Lipids, dipeptides and other small molecules in healthy human stool by positive-ion LC-MS

Fecal samples from healthy adults, recruited as matched controls for a rheumatoid arthritis study, were analysed by untargeted reverse-phase liquid chromatography–tandem mass spectrometry in positive ion mode. Participants had no recent antibiotic or probiotic use. Stool contents mix undigested diet, host-derived lipids and bile, and products of the gut microbiota.

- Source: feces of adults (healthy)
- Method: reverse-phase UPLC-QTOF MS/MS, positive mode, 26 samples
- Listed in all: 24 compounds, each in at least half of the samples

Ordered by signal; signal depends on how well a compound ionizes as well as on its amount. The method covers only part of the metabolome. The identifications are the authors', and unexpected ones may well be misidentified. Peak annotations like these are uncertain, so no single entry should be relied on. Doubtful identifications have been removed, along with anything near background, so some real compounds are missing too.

- LPE 16:0
- LPC 16:0
- Ile-Pro
- 2-Piperidone
- MG 18:2
- 12-Ketodeoxycholic acid
- Pyropheophorbide a
- Sphinganine
- LPE 18:1
- Leu-Val
- Hypoxanthine
- Phenylalanine
- Ile-Leu
- MG 18:1
- Palmitoylethanolamide
- LPC 18:1
- LPC 18:2
- LPC 18:0
- CAR 16:0
- Pheophorbide A
- Pipecolic acid
- Riboflavin
- LPE 18:0
- 5-Hydroxyindoleacetic acid

Lysophospholipids (LPE and LPC species) lead the list. Short dipeptides (Ile-Pro, Leu-Val, Ile-Leu) are consistent with protein digestion in the gut. Pheophorbide a and pyropheophorbide a are breakdown products of dietary chlorophyll, and 12-ketodeoxycholic acid is a microbially modified bile acid.